## Nitrogen stress versus nutrient-replete growth in Heterosigma akashiwo cells: polar metabolites (negative-ion targeted LC-MS)

The raphidophyte Heterosigma akashiwo was grown in L1 seawater medium with either 5 µM or 576 µM nitrate, both with replete phosphate. The nitrogen-stressed cultures were harvested once growth and cell yield had fallen below the replete controls. Metabolites were then quantified per cell by targeted LC-MS/MS. N-acetylglutamate is the entry compound of the arginine and ornithine biosynthesis route.

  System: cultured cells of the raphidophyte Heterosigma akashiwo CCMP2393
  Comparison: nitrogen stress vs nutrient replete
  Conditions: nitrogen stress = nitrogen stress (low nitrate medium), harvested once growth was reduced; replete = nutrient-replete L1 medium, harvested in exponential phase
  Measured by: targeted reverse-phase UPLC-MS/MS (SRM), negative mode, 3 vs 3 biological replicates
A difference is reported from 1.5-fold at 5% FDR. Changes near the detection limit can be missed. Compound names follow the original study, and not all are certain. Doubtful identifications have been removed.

Of 28 compounds compared, 7 were higher and 5 lower in “nitrogen stress” than in “replete”.

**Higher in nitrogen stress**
  Xanthosine  4.5×, 3/3 agree
  Inosine  4.2×, 3/3 agree
  Citric acid  2.6×, 3/3 agree
  3-Methyl-2-oxovaleric acid  2.4×, 3/3 agree
  Aspartic acid  2.3×, 3/3 agree
  Deoxyguanosine  1.8×, 3/3 agree
  Fructose 6-phosphate  1.7×, 3/3 agree

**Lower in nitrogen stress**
  N-Acetylglutamic acid  96×, 3/3 agree
  AMP  2.4×, 3/3 agree
  IMP  2.1×, 3/3 agree
  Uridine  2×, 3/3 agree
  NAD+  2×, 3/3 agree

N-acetylglutamic acid drops close to a hundredfold under nitrogen stress, consistent with reduced flux into arginine synthesis. Xanthosine and inosine rise, while AMP, IMP and NAD+ fall. Together these suggest purine nucleotides are being broken down, a route that can release nitrogen.